# Metabolite differences between leaves and roots of Oldenlandia corymbosa

Oldenlandia corymbosa is a small annual herb of the Rubiaceae. It is closely related to the medicinal species O. diffusa and is sometimes confused with it. Leaves and roots were collected at flowering from plants grown together in one nursery, then freeze-dried, extracted in methanol and profiled by widely targeted LC-MS/MS in negative ion mode. Leaves are compared here against roots.

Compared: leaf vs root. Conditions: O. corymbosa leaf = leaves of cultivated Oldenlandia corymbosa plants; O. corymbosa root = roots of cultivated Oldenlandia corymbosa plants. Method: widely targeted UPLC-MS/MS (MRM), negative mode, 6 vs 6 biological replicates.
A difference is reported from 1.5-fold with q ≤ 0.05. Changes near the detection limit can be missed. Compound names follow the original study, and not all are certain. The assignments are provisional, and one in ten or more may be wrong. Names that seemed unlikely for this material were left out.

Of 39 compounds compared, 12 were higher and 18 lower in “O. corymbosa leaf” than in “O. corymbosa root”.

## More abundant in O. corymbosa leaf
Metabolite,Factor,Replicates agreeing
Isochlorogenic acid B,890×,6/6
Cryptochlorogenic acid,510×,6/6
Coumaroylquinic acid,450×,6/6
10-O-Caffeoylgeniposidic acid,19×,6/6
Deacetylasperulosidic acid,11×,6/6
Monotropein,7.9×,6/6
1-O-Vanilloylglucose,7.8×,6/6
Geniposidic acid,7.3×,6/6
Quinolinic acid,5.5×,6/6
Ursolic acid (tentative),2.2×,6/6

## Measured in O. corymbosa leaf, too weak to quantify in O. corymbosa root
Name,Replicates detected
Isoquercitrin,6/6
5-p-Coumaroylquinic acid,6/6

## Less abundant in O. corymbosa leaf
Compound,Factor,Replicates agreeing
Alizarin (tentative),110×,6/6
Lucidin,31×,6/6
Rubiadin,26×,6/6
Asperulosidic acid,9.1×,6/6
Phosphoethanolamine,6.8×,6/6
Syringic acid,5.2×,6/6
2-Hydroxy-3-hydroxymethylanthraquinone,4.9×,6/6
Protocatechuic acid (tentative),3.5×,6/6
6-O-p-Coumaroylscandoside methyl ester,3.3×,6/6
Deacetylasperulosidic acid methyl ester,3×,6/6
Vanillic acid,2.7×,6/6
Phenylacetic acid,2.5×,6/6
2-Hydroxy-3-methylanthraquinone,2.4×,6/6
Ferulic acid (tentative),2.4×,6/6
Deacetylasperuloside,1.7×,6/6
4-Hydroxybenzoic acid,1.7×,6/6
1-(4-Hydroxybenzoyl)glucose,1.6×,6/6

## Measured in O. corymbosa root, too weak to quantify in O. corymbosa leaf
Name,Replicates detected
Asperulosidic acid methyl ester,6/6

Leaves are far richer in caffeoyl- and coumaroylquinic acids, with isochlorogenic acid B and cryptochlorogenic acid several hundredfold higher, and isoquercitrin was detected only in leaves. Roots hold more anthraquinones, including alizarin (tentative), lucidin and rubiadin, which fits the known accumulation of these pigments in Rubiaceae roots.